Lipids of lung from Beagle puppies 24 h after oral Toxocara canis infection (positive-ion LC-MS)

Specific-pathogen-free Beagle puppies, aged six to seven weeks, were each given 300 embryonated Toxocara canis eggs by mouth, and lung tissue from the upper left lobe was collected 24 hours later. After hatching in the gut, T. canis larvae travel through the liver to the lungs. At this early stage, few larvae are expected to have reached the lung. Lipids were extracted with dichloromethane and methanol and profiled by reverse-phase liquid chromatography with positive-ion tandem mass spectrometry.

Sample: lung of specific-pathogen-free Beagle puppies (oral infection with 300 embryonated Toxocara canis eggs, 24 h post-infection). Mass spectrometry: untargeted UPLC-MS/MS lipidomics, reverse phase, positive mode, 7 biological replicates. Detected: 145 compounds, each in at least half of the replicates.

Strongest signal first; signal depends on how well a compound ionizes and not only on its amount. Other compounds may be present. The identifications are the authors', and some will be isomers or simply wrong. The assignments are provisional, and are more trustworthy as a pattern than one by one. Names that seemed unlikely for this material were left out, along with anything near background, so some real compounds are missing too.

PC 32:0; SM 34:1;O2; PC 30:0; PC 34:2; PC 34:0; SM 42:2;O2; PC 34:1; PC 36:2; PC 36:4; PC 32:1; PC 38:4; PC O-32:0; PC 36:1; SM 42:1;O2; SM 40:1;O2; SM 34:0;O2; PC O-34:1; PC 36:3; PC 38:6; PS 36:1.
SM 38:1;O2; PC 40:6; PC O-32:1; SM 41:1;O2; PC 38:5; PC O-36:4; PC 36:5; PE P-16:0/20:4; PC 38:3; SM 36:1;O2; PE 36:1; PC P-36:4; PC 34:3; PE P-16:0_18:1; SM 36:0;O2; PC 32:2; PE P-18:0_20:4; PE P-18:0_18:1; PC O-34:2; PE 34:1.
SM 40:2;O2; PE 16:0_20:4; SM 34:2;O2; LPC 20:4; PE P-18:1_20:4; PC P-34:2; PC P-38:4; PE 18:0_20:3; LPS 18:0; SM 38:0;O2; PE 36:3; PE 16:0_22:6; Cer 18:1;O2/24:1; SM 41:2;O2; LPC 20:3; PC O-38:4; PE P-18:0_20:3; PC 40:5; PE 34:2; SM 36:2;O2.
LPC 18:2; SM 40:0;O2; LPC 16:0; TG 16:0_16:0_18:0; LPC O-16:0; TG 16:0_18:1_18:1; PE 18:0_22:6; PC P-38:6; TG 18:1_18:1_18:1; LPC 16:1; TG 16:0_16:0_16:0; TG 18:1_18:1_18:2; PE P-18:0_18:2; SM 38:2;O2; SM 32:1;O2; TG 16:0_16:0_18:1; TG 16:0_18:0_18:1; TG 16:0_18:1_18:2; SM 42:0;O2; PE P-18:0/22:6.
PE P-18:1_22:4; PE 18:0_22:5; TG 18:1_18:2_18:2; LPC P-16:0; LPE 20:4; PE 18:0_20:5; Cer 18:1;O2/16:0; LPC 18:1; TG 16:1_18:1_18:2; LPC P-18:0; PS 34:1; TG 16:0_18:0_18:0; LPC 22:6; PG 16:0_16:0; PG 34:1; TG 18:0_18:0_18:2; PE P-16:0_18:2; Cer 18:1;O2/22:0; TG 16:0_16:0_18:2; Cer 18:0;O2/16:0.
PE P-18:0_16:0; PE 32:0; Cer 18:1;O2/18:0; PC P-36:2; Coenzyme Q10; GM3 34:1;O2; PE P-16:0_16:0; PE P-16:0_20:5; GlcCer 18:1;O2/24:0; LacCer 18:1;O2/24:1; Cer 18:1;O2/20:0; Hex2Cer 18:1;O2/16:0; TG 14:0_16:0_16:0; TG 18:0_18:0_18:1; LacCer 18:1;O2/24:0; TG 16:0_16:0_16:1; Cer 18:0;O2/18:0; PI 38:3; GlcCer 18:1;O2/24:1; PI 36:2.
DG 18:0_20:4; PE 32:1; GlcCer 18:1;O2/22:0; PE 16:0_20:5; PG 34:2; PC P-40:6; SM 32:0;O2; PI 16:0_20:4; LPI 18:0; PI 40:4; PS 34:2; LacCer 18:1;O2/22:0; PI 34:1; LPE 22:6; DG 18:0_18:2; PI 38:5; LPE 18:2; DG 16:0_18:2; PG 36:2; PI 18:0_22:6.
PG 32:1; DG 18:0_18:1; PI 34:2; TG 14:0_16:0_18:2; TG 14:0_16:0_16:1.

PC 32:0, a surfactant phosphatidylcholine, is the most abundant species. Sphingomyelins such as SM 34:1 and SM 42:2 rank next to the other phosphatidylcholines, while triglycerides stay minor.